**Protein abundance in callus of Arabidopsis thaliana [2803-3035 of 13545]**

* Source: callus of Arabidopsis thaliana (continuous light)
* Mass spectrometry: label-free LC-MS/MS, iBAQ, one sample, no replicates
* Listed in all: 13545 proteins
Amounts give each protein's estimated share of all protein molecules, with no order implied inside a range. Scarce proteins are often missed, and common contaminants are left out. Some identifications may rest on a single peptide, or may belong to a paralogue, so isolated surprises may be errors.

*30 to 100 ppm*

| gene | protein id | protein name |
| --- | --- | --- |
| 4CLL5 | Q84P21 | Peroxisomal OPC-8:0-CoA ligase 1 |
| ABCB27 | Q0WML0 | ABC transporter B family member 27 |
| ABCI6 | Q9CAF5 | ABC transporter I family member 6, chloroplastic |
| ADT6 | Q9SGD6 | Arogenate dehydratase/prephenate dehydratase 6, chloroplastic |
| AHL11 | Q8L7L5 | AT-hook motif nuclear-localized protein 11 |
| AHL22 | O22130 | AT-hook motif nuclear-localized protein 22 |
| AHL29 | Q9C9K7 | AT-hook motif nuclear-localized protein 29 |
| AL1 | Q9FFF5 | PHD finger protein ALFIN-LIKE 1 |
| AOX1A | Q39219 | Ubiquinol oxidase 1a, mitochondrial |
| AOX1B | O23913 | Ubiquinol oxidase 1b, mitochondrial |
| APL2 | P55230 | Glucose-1-phosphate adenylyltransferase large subunit 2, chloroplastic |
| APS2 | Q43870 | ATP sulfurylase 2 |
| ASD1 | Q9SG80 | Alpha-L-arabinofuranosidase 1 |
| At1g02870 | AT1G02870 | Nucleolar protein 16 |
| At1g04850 | AT1G04850 | UBA domain-containing protein |
| At1g07990 | AT1G07990 | Uncharacterized protein At1g07990 |
| At1g09150 | AT1G09150 | (thale cress) hypothetical protein |
| At1g14060 | AT1G14060 | (thale cress) hypothetical protein |
| At1g14450 | Q9M9R9 | NADH dehydrogenase [ubiquinone] 1 beta subcomplex subunit 3-B |
| AT1G25260 | AT1G25260 |  |
| At1g29850 | AT1G29850 | Uncharacterized protein |
| At1g32220 | Q9FVR6 | Uncharacterized protein At1g32220, chloroplastic |
| At1g43690 | AT1G43690 | Uncharacterized protein At1g43690 |
| AT1G48860 | AT1G48860 |  |
| At1g51410 | AT1G51410 | NAD-dependent epimerase/dehydratase domain-containing protein |
| At1g60070 | Q9ZUI6 | AP-1 complex subunit gamma-2 |
| At1g66080 | AT1G66080 | Uncharacterized protein |
| At1g68680 | AT1G68680 | At1g68680 |
| At1g73180 | AT1G73180 | Eukaryotic translation initiation factor 2A |
| At2g20060 | AT2G20060 | Large ribosomal subunit protein uL4m |
| At2g23390 | AT2G23390 | Uncharacterized protein |
| At2g25670 | AT2G25670 | (thale cress) hypothetical protein |
| At2g28450 | Q8L7S3 | Zinc finger CCCH domain-containing protein 24 |
| At2g31410 | AT2G31410 | Coiled-coil domain-containing protein 86 |
| At2g33585 | AT2G33585 | Subtilisin-like protease |
| At2g34970 | AT2G34970 | Translation initiation factor eIF2B subunit epsilon |
| At2g37230 | Q9ZUU3 | Large ribosomal subunit protein mL102 (rPPR5) |
| At2g37990 | Q9SH88 | Ribosome biogenesis regulatory protein homolog |
| At2g40600 | AT2G40600 | Appr-1-p processing enzyme family protein |
| At2g44525 | AT2G44525 | NADH dehydrogenase [ubiquinone] 1 alpha subcomplex assembly factor 3 |
| At2g44640 | AT2G44640 | Expressed protein |
| AT3G01740 | AT3G01740 |  |
| At3g01850 | AT3G01850 | Ribulose-phosphate 3-epimerase |
| At3g05900 | AT3G05900 | Uncharacterized protein |
| At3g07300 | AT3G07300 | Translation initiation factor eIF2B subunit beta |
| At3g18410 | Q94C12 | NADH dehydrogenase [ubiquinone] 1 beta subcomplex subunit 10-B |
| At3g18790 | AT3G18790 | (thale cress) hypothetical protein |
| At3g18940 | AT3G18940 | Uncharacterized protein At3g18940 |
| At3g21400 | AT3G21400 | Dynein beta chain, ciliary protein |
| At3g22290 | AT3G22290 | Endoplasmic reticulum vesicle transporter protein |
| At3g47200 | Q9SD53 | UPF0481 protein At3g47200 |
| At3g49470 | Q94JX9 | Nascent polypeptide-associated complex subunit alpha-like protein 2 |
| At3g51980 | AT3G51980 | Nucleotide exchange factor Fes1 domain-containing protein |
| At3g52610 | AT3G52610 | GATA zinc finger protein |
| At3g59020 | F4J738 | Importin beta-like SAD2 homolog |
| At3g60340 | AT3G60340 | Palmitoyl-protein thioesterase 1 |
| At3g62560 | AT3G62560 | small monomeric GTPase |
| At3g62790 | Q9LZI6 | NADH dehydrogenase [ubiquinone] iron-sulfur protein 5-B |
| At3g63000 | Q9LYC2 | NPL4-like protein 1 |
| At4g01897 | AT4G01897 | At4g01897 |
| At4g02370 | AT4G02370 | AT4g02370 protein |
| At4g09520 | AT4G09520 | Uncharacterized protein AT4g09520 |
| At4g09750 | AT4G09750 | NAD(P)-binding Rossmann-fold superfamily protein |
| At4g10140 | AT4G10140 | (thale cress) hypothetical protein |
| At4g12340 | AT4G12340 | AT4g12340/T4C9_180 |
| At4g13350 | AT4G13350 | Uncharacterized protein AT4g13350 |
| At4g18596 | Q6NMJ2 | Pollen-specific protein-like At4g18596 |
| At4g28300 | AT4G28300 | Formin-like protein (DUF1421) |
| At4g28480 | AT4G28480 | DNAJ heat shock family protein |
| At4g32285 | Q8S9J8 | Probable clathrin assembly protein At4g32285 |
| At4g32940 | Q39119 | Vacuolar-processing enzyme gamma-isozyme |
| At4g36680 | Q9M065 | Small ribosomal subunit protein mL103 (rPPR7) |
| At4g37190 | AT4G37190 | Protein misato homolog 1 |
| At5g01010 | AT5G01010 | Uncharacterized protein At5g01010 |
| At5g06360 | AT5G06360 | Ribosome biogenesis protein NSA2 homolog |
| AT5G08540 | AT5G08540 |  |
| At5g09620 | AT5G09620 | Octicosapeptide/Phox/Bem1p family protein |
| At5g11680 | AT5G11680 | Classical AGP protein |
| At5g14440 | AT5G14440 | Surfeit locus protein 2 (SURF2) |
| At5g15810 | Q9LFU5 | tRNA (guanine(26)-N(2))-dimethyltransferase 1 |
| At5g18200 | Q9FK51 | ADP-glucose phosphorylase |
| At5g19150 | Q94AF2 | ATP-dependent (S)-NAD(P)H-hydrate dehydratase |
| At5g20400 | AT5G20400 | (thale cress) hypothetical protein |
| At5g22480 | AT5G22480 | Zinc finger ZPR1-type domain-containing protein |
| At5g24760 | Q8LEB2 | Alcohol dehydrogenase-like 6 |
| At5g26110 | AT5G26110 | non-specific serine/threonine protein kinase |
| AT5G42000 | AT5G42000 |  |
| AT5G42150 | AT5G42150 |  |
| At5g42570 | AT5G42570 | Endoplasmic reticulum transmembrane protein |
| AT5G45500 | AT5G45500 |  |
| AT5G51400 | AT5G51400 |  |
| At5g53800 | AT5G53800 | Uncharacterized protein |
| AT5G57860 | AT5G57860 |  |
| At5g64460 | Q9FGF0 | Phosphoglycerate mutase-like protein 1 |
| At5g65170 | AT5G65170 | VQ domain-containing protein |
| ATE1 | AT1G13690 |  |
| AXS1 | Q9ZUY6 | UDP-D-apiose/UDP-D-xylose synthase 1 |
| BAK1 | Q94F62 | BRASSINOSTEROID INSENSITIVE 1-associated receptor kinase 1 |
| BAM2 | O65258 | Beta-amylase 2, chloroplastic |
| BIG3 | Q9LPC5 | Brefeldin A-inhibited guanine nucleotide-exchange protein 3 |
| BRIX1-2 | Q9C928 | Ribosome biogenesis protein BRX1 homolog 2 |
| BRN1 | Q8LFS6 | RNA-binding protein BRN1 |
| CALS9 | Q9SFU6 | Callose synthase 9 |
| CCD1 | O65572 | Carotenoid 9,10(9',10')-cleavage dioxygenase 1 |
| CDS5 | Q9M001 | Phosphatidate cytidylyltransferase 5, chloroplastic |
| CER3 | Q8H1Z0 | Very-long-chain aldehyde decarbonylase CER3 |
| CKS2 | Q9SJJ5 | Cyclin-dependent kinases regulatory subunit 2 |
| CLPC2 | Q9SXJ7 | Chaperone protein ClpC2, chloroplastic |
| CLPP6 | Q9SAA2 | ATP-dependent Clp protease proteolytic subunit 6, chloroplastic |
| CLPR4 | Q8LB10 | ATP-dependent Clp protease proteolytic subunit-related protein 4, chloroplastic |
| CP31B | Q9FGS0 | RNA-binding protein CP31B, chloroplastic |
| CPK21 | Q9ZSA2 | Calcium-dependent protein kinase 21 |
| CPN60B2 | Q9LJE4 | Chaperonin 60 subunit beta 2, chloroplastic |
| CUL3A | Q9ZVH4 | Cullin-3A |
| CYP40 | Q9C566 | Peptidyl-prolyl cis-trans isomerase CYP40 |
| CYP81D1 | Q9FG65 | Cytochrome P450 81D1 |
| CYP81D8 | AT4G37370 |  |
| D2HGDH | O23240 | D-2-hydroxyglutarate dehydrogenase, mitochondrial |
| DEGP7 | Q8RY22 | Protease Do-like 7 |
| DLD | Q94AX4 | D-lactate dehydrogenase [cytochrome], mitochondrial |
| DPE1 | Q9LV91 | 4-alpha-glucanotransferase DPE1, chloroplastic/amyloplastic |
| DUT | Q9STG6 | Deoxyuridine 5'-triphosphate nucleotidohydrolase |
| ECT3 | F4K1Z0 | YTH domain-containing protein ECT3 |
| ENODL1 | Q9FN39 | Early nodulin-like protein 1 |
| EXLA2 | Q9SVE5 | Expansin-like A2 |
| EXLA3 | Q9LZT5 | Expansin-like A3 |
| EXPA13 | Q9M9P0 | Expansin-A13 |
| FEN1 | O65251 | Flap endonuclease 1 |
| FMOGS-OX4 | Q93Y23 | Flavin-containing monooxygenase FMO GS-OX4 |
| FPS1 | Q09152 | Farnesyl pyrophosphate synthase 1, mitochondrial |
| FTSH11 | Q9FGM0 | ATP-dependent zinc metalloprotease FTSH 11, chloroplastic/mitochondrial |
| G6PD5 | Q9LK23 | Glucose-6-phosphate 1-dehydrogenase 5, cytoplasmic |
| GAT1 | Q9SEU7 | Thioredoxin M3, chloroplastic |
| GATA25 | Q9LRH6 | GATA transcription factor 25 |
| GEM | Q8S8F8 | GLABRA2 expression modulator |
| GGH2 | O65355 | Gamma-glutamyl hydrolase 2 |
| GGT1 | Q8VYW6 | Glutathione hydrolase 1 |
| GLDP2 | O80988 | Glycine dehydrogenase (decarboxylating) 2, mitochondrial |
| GLTP1 | O22797 | Glycolipid transfer protein 1 |
| GPP1 | F4JTE7 | (DL)-glycerol-3-phosphatase 1, mitochondrial |
| GRP3 | Q9SL15 | Glycine-rich protein 3 |
| GSA1 | P42799 | Glutamate-1-semialdehyde 2,1-aminomutase 1, chloroplastic |
| GTE4 | Q9LNC4 | Transcription factor GTE4 |
| HAL3A | Q9SWE5 | Phosphopantothenoylcysteine decarboxylase |
| HOS15 | Q9FN19 | WD40 repeat-containing protein HOS15 |
| IMPA6 | Q9FWY7 | Importin subunit alpha-6 |
| ITPK4 | O80568 | Inositol 1,3,4-trisphosphate 5/6-kinase 4 |
| KPHMT1 | O82357 | 3-methyl-2-oxobutanoate hydroxymethyltransferase 1, mitochondrial |
| LCB1 | Q94IB8 | Long chain base biosynthesis protein 1 |
| LFR | Q9LS90 | Armadillo repeat-containing protein LFR |
| LIG1 | Q42572 | DNA ligase 1 |
| LPP3 | Q8LFD1 | Putative lipid phosphate phosphatase 3, chloroplastic |
| LRS1 | AT3G05090 |  |
| MAP70.1 | Q9C9X0 | Microtubule-associated protein 70-1 |
| MEE23 | O64743 | Monolignol oxidoreductase AtBBE-like 15 |
| MOCS3 | Q9ZNW0 | Adenylyltransferase and sulfurtransferase MOCS3 |
| MORF5 | Q9C7Y2 | Multiple organellar RNA editing factor 5, chloroplastic/mitochondrial |
| MS2 | Q9SRV5 | 5-methyltetrahydropteroyltriglutamate--homocysteine methyltransferase 2 |
| NADP-ME4 | Q9CA83 | NADP-dependent malic enzyme 4, chloroplastic |
| NAPRT1 | Q8RWM2 | Nicotinate phosphoribosyltransferase 1 |
| NCBP | Q9FK59 | Eukaryotic translation initiation factor NCBP |
| NFD3 | Q8VZT8 | Small ribosomal subunit protein uS11m |
| NOP2B | Q8VYM6 | 26S rRNA (cytosine-C(5))-methyltransferase NOP2B |
| NRPB10 | Q8LFJ6 | DNA-directed RNA polymerases II, IV and V subunit 10 |
| NUP85 | Q8RXH2 | Nuclear pore complex protein NUP85 |
| OEP64 | Q9LVH5 | Outer envelope protein 64, chloroplastic |
| OM64 | F4KCL7 | Outer envelope protein 64, mitochondrial |
| OPR3 | Q9FUP0 | 12-oxophytodienoate reductase 3 |
| PAB5 | Q05196 | Polyadenylate-binding protein 5 |
| PAS1 | Q7DMA9 | Peptidyl-prolyl cis-trans isomerase PASTICCINO1 |
| PATL4 | Q94C59 | Patellin-4 |
| PATL6 | Q9SCU1 | Patellin-6 |
| PCO1 | Q9LXG9 | Plant cysteine oxidase 1 |
| PDP3 | Q9FNE4 | PWWP domain-containing protein 3 |
| PER44 | Q93V93 | Peroxidase 44 |
| PER52 | Q9FLC0 | Peroxidase 52 |
| PERK1 | Q9LV48 | Proline-rich receptor-like protein kinase PERK1 |
| PFD1 | Q94AF7 | Prefoldin subunit 1 |
| PFD4 | Q9M4B5 | Prefoldin subunit 4 |
| PGIP2 | Q9M5J8 | Polygalacturonase inhibitor 2 |
| PHB4 | Q9LK25 | Prohibitin-4, mitochondrial |
| PIP2-4 | Q9FF53 | Probable aquaporin PIP2-4 |
| PME44 | Q9SMY7 | Probable pectinesterase/pectinesterase inhibitor 44 |
| POLA2 | AT1G67630 |  |
| PPA5 | O82597 | Soluble inorganic pyrophosphatase 5 |
| PPR336 | Q8LE47 | Small ribosomal subunit protein mS86 (rPPR1) |
| PRF5 | Q38905 | Profilin-5 |
| PRMT14 | A3KPF2 | Probable histone-arginine methyltransferase 1.4 |
| PRS1 | Q42581 | Ribose-phosphate pyrophosphokinase 1, chloroplastic |
| PVA42 | Q8VYN2 | Vesicle-associated protein 4-2 |
| RBSK | A1A6H3 | Ribokinase |
| RH40 | Q9SQV1 | DEAD-box ATP-dependent RNA helicase 40 |
| RH51 | Q9LIH9 | DEAD-box ATP-dependent RNA helicase 51 |
| RH7 | Q39189 | DEAD-box ATP-dependent RNA helicase 7 |
| RICE2 | Q9FNG3 | Protein RISC-INTERACTING CLEARING 3'-5' EXORIBONUCLEASE 2 |
| RNR1 | Q9SJ20 | Ribonucleoside-diphosphate reductase large subunit |
| RPA2B | Q8LFJ8 | Replication protein A 32 kDa subunit B |
| RPL26B | Q9FJX2 | Large ribosomal subunit protein uL24y |
| RPL35AC | Q9C912 | Large ribosomal subunit protein eL33y |
| RPP1C | Q8LEQ0 | Large ribosomal subunit protein P1y |
| RPS10 | P42797 | Small ribosomal subunit protein uS10m |
| S-ACP-DES1 | Q9LF04 | Stearoyl-[acyl-carrier-protein] 9-desaturase 1, chloroplastic |
| SCPL48 | Q56WF8 | Serine carboxypeptidase-like 48 |
| SCPL7 | Q9SQX6 | Serine carboxypeptidase-like 7 |
| SDH2-2 | Q8LB02 | Succinate dehydrogenase [ubiquinone] iron-sulfur subunit 2, mitochondrial |
| SEC1A | Q9LPC3 | Berberine bridge enzyme-like 1 |
| SH3P2 | Q8VWF1 | SH3 domain-containing protein 2 |
| SPS1 | Q94BT0 | Sucrose-phosphate synthase 1 |
| SS1 | Q9FNF2 | Starch synthase 1, chloroplastic/amyloplastic |
| STA1 | Q9ZT71 | Protein STABILIZED1 |
| SWA2 | F4IDC2 | Protein SLOW WALKER 2 |
| TBL39 | Q9SIN2 | Protein trichome birefringence-like 39 |
| TIC20-II | O82251 | Protein TIC 20-II, chloroplastic |
| TIC22L | F4J469 | Protein TIC 22-like, chloroplastic |
| TIC40 | Q9FMD5 | Protein TIC 40, chloroplastic |
| TIF4A-3 | Q9CAI7 | Eukaryotic initiation factor 4A-3 |
| TIM14-2 | Q9SF33 | Mitochondrial import inner membrane translocase subunit TIM14-2 |
| TOC159 | O81283 | Translocase of chloroplast 159, chloroplastic |
| TPR4 | Q27GK7 | Topless-related protein 4 |
| TRE1 | Q9SU50 | Trehalase |
| TRX9 | Q9C9Y6 | Thioredoxin H9 |
| TTG1 | Q9XGN1 | Protein TRANSPARENT TESTA GLABRA 1 |
| TYW1 | Q8RXN5 | S-adenosyl-L-methionine-dependent tRNA 4-demethylwyosine synthase |
| UFD1 | AT2G21270 |  |
| UGT80A2 | Q9M8Z7 | Sterol 3-beta-glucosyltransferase UGT80A2 |
| UXS6 | Q9ZV36 | UDP-glucuronic acid decarboxylase 6 |
| VAMP711 | O49377 | Vesicle-associated membrane protein 711 |
| VPS26A | Q9FJD0 | Vacuolar protein sorting-associated protein 26A |
| VRN1 | Q8L3W1 | B3 domain-containing transcription factor VRN1 |
| WDL5 | Q94C48 | Protein WVD2-like 5 |
| WLIM1 | Q94JX5 | LIM domain-containing protein WLIM1 |
| XDH1 | Q8GUQ8 | Xanthine dehydrogenase 1 |
| ZEU1 | Q0WW55 | Thymidylate kinase |